== Hyodeoxycholic acid ==

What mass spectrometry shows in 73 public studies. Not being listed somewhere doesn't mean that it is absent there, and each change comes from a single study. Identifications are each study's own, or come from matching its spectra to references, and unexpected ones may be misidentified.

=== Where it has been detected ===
- blood serum (Mus musculus) [15 studies]
- feces (Mus musculus) [15 studies]
- liver (Mus musculus) [8 studies]
- feces (Homo sapiens) [6 studies]
- cecal contents (Mus musculus) [6 studies]
- blood serum (Rattus norvegicus) [5 studies]
- blood serum (Homo sapiens) [2 studies]
- colon contents (Mus musculus) [2 studies]
- colon (Mus musculus) [2 studies]
- cecal contents (Rattus norvegicus) [2 studies]
- blood serum (Sus scrofa) [2 studies]
- blood plasma (Canis lupus familiaris) [1 study]
- meconium (Homo sapiens) [1 study]
- bile (Mus musculus) [1 study]
- feces (Mus musculus with Saccharomyces boulardii) [1 study]
- blood plasma (Mus musculus) [1 study]
- colonic contents (Mus musculus) [1 study]
- feces (Ovis aries) [1 study]
- feces (Rattus norvegicus) [1 study]
- liver (Rattus norvegicus) [1 study]
- ileal contents (Rattus norvegicus) [1 study]
- jejunal contents (Sus scrofa) [1 study]
- jejunal contents (Sus scrofa with Limosilactobacillus reuteri) [1 study]
- jejunal contents (Sus scrofa with Limosilactobacillus vaginalis) [1 study]
- feces (Sus scrofa) [1 study]
- heart (Sus scrofa) [1 study]

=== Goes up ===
- constant light vs normal light, both on a Western diet [gallbladder bile of mice fed a Western diet]: 5.3-fold (n=3)
- calorie restriction (fasted overnight) vs ad libitum feeding (not fasted) [blood serum of 87-week-old female C57BL/6J mice]: 3.5-fold (n=8)
- calorie restriction in two meals (fasted overnight) vs ad libitum feeding (not fasted) [blood serum of 87-week-old female C57BL/6J mice]: 2.3-fold (n=8)
- high-fat diet vs normal chow [cecal contents of male ICR mice]: 5.2-fold (n=6)
- Envigo (hyperparasitemia-susceptible) vs Jackson (resistant) vendor mice [cecal content of 7-week-old female C57BL/6 mice]: 2.4-fold (n=6)
- prior calorie restriction vs prior chow diet, both followed by 4 weeks of high-fat diet [cecal contents of male C57BL/6J mice]: 3.4-fold (n=8)
- prior high-fat diet vs prior chow diet, both followed by 4 weeks of high-fat diet [cecal contents of male C57BL/6J mice]: 4.9-fold (n=6)
- high-fat diet vs normal diet, 12 h [caecal content of male C57BL/6J mice]: 2.9-fold (n=5)
- high-fat diet vs normal diet, 1 day [caecal content of male C57BL/6J mice]: quantified only in high-fat diet 1 d (n=5)
- high-fat diet vs normal diet, 2 days [caecal content of male C57BL/6J mice]: quantified only in high-fat diet 2 d (n=4)
- high-fat diet vs normal diet, 3 days [caecal content of male C57BL/6J mice]: 4.7-fold (n=4); this study has 2 more such comparisons
- NAFLD-inducing high-fat diet vs normal diet [feces of mice]: 2.5-fold (n=6)
- paeonol 50 mg/kg vs vehicle, both with 3% DSS colitis [feces of male BALB/c mice]: 2.4-fold (n=7)
- paeonol 100 mg/kg vs vehicle, both with 3% DSS colitis [feces of male BALB/c mice]: 3.9-fold (n=8)
- sulfasalazine 500 mg/kg vs vehicle, both with 3% DSS colitis [feces of male BALB/c mice]: 2.7-fold (n=8)
- oral L. vaginalis strain 244 vs PEDV infection alone [jejunal contents of neonatal piglets]: 140-fold (n=3)
- phytosterols (500 mg/kg/day, 13 weeks) vs vehicle, both on a high-fat diet [liver of male Sprague-Dawley rats with high-fat diet-induced hyperlipidemia]: 270-fold (n=6)
- intermittent fasting vs control [liver tissue of mice with MAFLD-associated hepatocellular carcinoma]: 5.4-fold (n=5)
- postnatal day 56 vs postnatal day 21, vehicle-treated [liver of C57BL/6 mice]: 2.4-fold (n=6)

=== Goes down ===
- Lactobacillus xujianguonis HT111-2 vs no treatment, both with DSS colitis [cecal contents of female C57BL/6N mice]: 5-fold (n=6)
- calorie restriction vs chow diet ad libitum (12 weeks) [cecal contents of male C57BL/6J mice]: 2.3-fold (n=6)
- DSS-induced colitis vs healthy control [colon tissue of male C57BL/6 mice]: 7-fold (n=6)
- subarachnoid hemorrhage vs sham (24 h) [colon feces of adult male C57BL/6J mice]: 2-fold (n=7)
- antibiotic treatment vs untreated [feces of female C57BL/6J mice]: quantified only in control (n=8)
- DSS-induced colitis vs healthy control [ileal contents of mice]: 1.8-fold (n=6)
- LPS-induced inflammation vs control [liver of male C57BL/6 mice]: 1.9-fold (n=6)